Title: Telenomus remus pupae after 4 h at 2 °C versus 26 °C: negative-mode metabolites

Telenomus remus is an egg parasitoid wasp used against the fall armyworm, and its poor cold tolerance limits cold storage during mass rearing. Parasitized host eggs were held at 2 °C or at the 26 °C control temperature for 4 h. The pupae were then dissected out and analysed as whole bodies by reverse-phase LC-MS in negative ion mode.

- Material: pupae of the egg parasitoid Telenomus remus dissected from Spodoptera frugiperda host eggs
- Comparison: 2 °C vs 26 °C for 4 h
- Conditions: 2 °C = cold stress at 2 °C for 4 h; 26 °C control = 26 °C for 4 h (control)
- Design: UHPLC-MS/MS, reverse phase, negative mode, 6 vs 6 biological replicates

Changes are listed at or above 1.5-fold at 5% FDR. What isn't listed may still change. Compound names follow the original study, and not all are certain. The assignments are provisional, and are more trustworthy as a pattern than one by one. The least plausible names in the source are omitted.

Of 67 compounds compared, 1 was higher and 5 lower in “2 °C” than in “26 °C control”.

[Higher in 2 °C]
Octopamine: 1.6-fold, q=8e-09.

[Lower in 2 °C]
Asp-Phe: 2.3-fold, q=8e-07; Ala-Lys: 2.1-fold, q=1e-07; Levodopa: 1.8-fold, q=0.002; N-Acetylglutamic acid: 1.7-fold, q=9e-07; 2'-Deoxyinosine: 1.6-fold, q=0.01.

Octopamine is higher. It is the insect biogenic amine that parallels noradrenaline in stress responses. The compounds that are lower include two dipeptides, DOPA, N-acetylglutamate and deoxyinosine, and all of these shifts are modest, none reaching 2.5-fold.